# Serum amino acids and carnitines in severe COVID-19 patients at hospital admission versus recovery

Serum was drawn from hospitalized adults with severe COVID-19 in Latvia at two times. The first sample was taken 1–3 days after admission, during the acute phase, and the second about six weeks later, during recovery. A targeted LC-MS panel measured the concentrations of amino acids, biogenic amines, acylcarnitines and tryptophan metabolites. Kynurenine is made from tryptophan by indoleamine 2,3-dioxygenase, an enzyme induced by interferon during infection, and citrulline is an intermediate of arginine metabolism.

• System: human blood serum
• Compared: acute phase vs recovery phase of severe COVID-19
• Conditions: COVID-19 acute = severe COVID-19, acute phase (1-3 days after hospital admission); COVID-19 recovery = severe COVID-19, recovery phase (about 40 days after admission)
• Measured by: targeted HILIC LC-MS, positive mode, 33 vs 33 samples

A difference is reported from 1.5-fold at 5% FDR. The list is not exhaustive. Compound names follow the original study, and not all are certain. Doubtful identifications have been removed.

Of 31 compounds tested, 2 were higher and 2 lower in “COVID-19 acute” than in “COVID-19 recovery”.

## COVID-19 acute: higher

| molecule | fold | replicates agreeing | q |
| --- | --- | --- | --- |
| Kynurenine | 1.7× | 32/33 | 0.0001 |
| CAR 5:0 | 1.6× | 31/33 | 7e-05 |

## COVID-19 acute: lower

| metabolite | fold | replicates agreeing | q |
| --- | --- | --- | --- |
| 4-Hydroxyproline | 2.4× | 31/33 | 1e-06 |
| Citrulline | 2× | 31/32 | 7e-05 |

In the acute phase, kynurenine was higher, in line with inflammation-driven breakdown of tryptophan, and the C5 acylcarnitine was also raised. Citrulline and 4-hydroxyproline were lower at admission than during recovery. Hospital treatment, diet and illness-related changes between the two time points could all affect these levels alongside the infection itself.